Title: Glucaric acid

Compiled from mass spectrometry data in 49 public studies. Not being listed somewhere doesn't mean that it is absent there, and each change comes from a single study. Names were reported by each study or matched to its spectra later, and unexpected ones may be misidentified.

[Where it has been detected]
• urine (Homo sapiens) — 10 studies
• blood serum (Homo sapiens) — 2 studies
• blood plasma (Homo sapiens) — 2 studies
• feces (Homo sapiens) — 2 studies
• feces (Mus musculus) — 2 studies
• leaf (Agave americana) — 1 study
• leaf (Amaranthus caudatus) — 1 study
• leaf (Amaranthus cruentus) — 1 study
• leaf (Amaranthus hypochondriacus) — 1 study
• whole body (Anopheles coluzzii with Plasmodium falciparum) — 1 study
• aerial parts (Arabidopsis thaliana) — 1 study
• taproot (Beta vulgaris) — 1 study
• milk (Bos taurus) — 1 study
• leaf (Chimonobambusa quadrangularis) — 1 study
• larva (Danio rerio) — 1 study
• intestinal contents (Gallus gallus) — 1 study
• tempeh (Glycine max with Rhizopus sp.) — 1 study
• HCCLM3 cells (Homo sapiens) — 1 study
• ascending aorta (Homo sapiens) — 1 study
• leaf (Kandelia obovata) — 1 study
• shoot (Lotus burttii) — 1 study
• shoot (Lotus corniculatus) — 1 study
• shoot (Lotus creticus) — 1 study
• shoot (Lotus filicaulis) — 1 study
• shoot (Lotus japonicus) — 1 study
• shoot (Lotus tenuis) — 1 study
• shoot (Lotus uliginosus) — 1 study
• flower bud (Malus domestica) — 1 study
• feces (Mus musculus with Chlamydia muridarum) — 1 study
• hepatocellular carcinoma (Mus musculus) — 1 study
• cecal contents (Mus musculus) — 1 study
• intestine (Mus musculus) — 1 study
• liver (Mus musculus) — 1 study
• blood serum (Mus musculus) — 1 study
• leaf (Nicotiana tabacum) — 1 study
• phloem (Populus tremula) — 1 study
• cambium (Populus tremula) — 1 study
• expanding xylem (Populus tremula) — 1 study
• mature xylem (Populus tremula) — 1 study
• root (Populus tremula × Populus tremuloides) — 1 study
• urine (Rattus norvegicus) — 1 study
• cultured cells (Salmonella enterica) — 1 study
• ovary (Solanum lycopersicum) — 1 study
• tuber (Solanum tuberosum) — 1 study
• cultured cells (Staphylococcus aureus) — 1 study
• grain flour (Triticum aestivum) — 1 study

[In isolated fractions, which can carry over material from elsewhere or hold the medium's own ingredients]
• cell suspension culture, soluble fraction (Arabidopsis thaliana) — 1 study

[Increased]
• Staphylococcus aureus strain BPH2760 cells | human serum vs RPMI medium | 1.6-fold (n=6)
• Staphylococcus aureus strain BPH2900 cells | human serum vs RPMI medium | 2.2-fold (n=6)
• feces of female C57BL/6J mice | oral live C. muridarum vs SPG control, day 7 | 3.4-fold (n=6)
• feces of female C57BL/6J mice | live vs heat-inactivated oral C. muridarum, day 7 | 4.7-fold (n=6)
• human feces | inflammatory bowel disease vs healthy controls | 4.8-fold (n=43)
• whole zebrafish larvae at 4 days post fertilization | glo1/akr1a1a double knockout vs wild type | 3.1-fold (n=4)
• shoots of Lotus uliginosus var. LE G27 plants | NaCl up to 150 mM vs no added salt | 2-fold (n=6)
• shoots of Lotus uliginosus var. LE G27 plants | gradual NaCl stress up to 150 mM vs control | 3-fold (n=6)
• shoots of Lotus filicaulis plants | gradual NaCl up to 150 mM vs no added salt | 1.8-fold (n=6)
• shoots of Lotus japonicus Gifu B129 plants | gradual NaCl up to 150 mM vs no added salt | 1.6-fold (n=6)
• shoots of Lotus japonicus MG-20 plants | gradual NaCl up to 150 mM vs no added salt | 1.5-fold (n=6)
• shoots of Lotus uliginosus LE G27 plants | gradual NaCl up to 150 mM vs no added salt | 1.9-fold (n=5)
• tubers of greenhouse-grown diploid potato lines | late-maturing CE3027 vs early-maturing CE3130, both not grafted | 3.1-fold (n=5)
• tubers of greenhouse-grown diploid potato lines | CE3027 scion vs CE3130 scion, both on CE3130 rootstock | 3.3-fold (n=5)
• human urine | chronic kidney disease vs healthy | 13-fold (n=9)

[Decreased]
• serum of Sprague-Dawley rats | podophyllotoxin (20 mg/kg/day) vs control | 3.1-fold (n=7)
• flour milled from grain of 40 old and modern Triticum aestivum winter wheat varieties | grown at Gatersleben vs grown at Hohenheim (same 40 varieties) | 1.9-fold (n=40)
• human HCCLM3 hepatocellular carcinoma cells | RIOK1 knockout vs control | 3.2-fold (n=5)
• ovaries of Solanum lycopersicum cv. Micro-Tom plants | pollinated vs unpollinated, 2 days after anthesis, wild type | 1.9-fold (n=6)
• ovaries of Solanum lycopersicum cv. Micro-Tom plants | pollinated vs unpollinated, 4 days after anthesis, wild type | 1.6-fold (n=6)
• ovaries of Solanum lycopersicum cv. Micro-Tom plants | procera mutant vs wild type, unpollinated, 2 days after anthesis | 1.8-fold (n=6)
• ovaries of Solanum lycopersicum cv. Micro-Tom plants | procera mutant vs wild type, unpollinated, 4 days after anthesis | 2.3-fold (n=6)
• tubers of greenhouse-grown diploid potato lines | CE3130 scion vs CE3027 scion, both on CE3027 rootstock | 4.9-fold (n=5)

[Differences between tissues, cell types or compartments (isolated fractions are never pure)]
• tangential cryosections of the stem wood-forming zone of mature Populus tremula trees | expanding xylem vs cambium | 2-fold higher (n=5)